Title: Methyl pentadecanoate

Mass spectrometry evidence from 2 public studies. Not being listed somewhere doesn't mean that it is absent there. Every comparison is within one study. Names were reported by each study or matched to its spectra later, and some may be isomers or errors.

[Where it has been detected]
* sebum (Homo sapiens) [1 study]

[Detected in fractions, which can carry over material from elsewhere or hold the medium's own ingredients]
* adipocytes, culture medium (Mus musculus) [1 study]

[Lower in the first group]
* Zeb1 overexpression vs control, in adipocytes after co-culture with breast cancer cells, in culture medium of mouse 3T3-derived cancer-associated adipocytes previously co-cultured with EO771 breast cancer cells: 2.4× (n=6)
* Zeb1 overexpression vs control, in culture medium of mouse 3T3-derived adipocytes previously co-cultured with EO771 breast cancer cells: 2.5× (n=3)
* Zeb1 overexpression vs control, both with A939572, in culture medium of mouse 3T3-derived adipocytes previously co-cultured with EO771 breast cancer cells: 2.3× (n=3)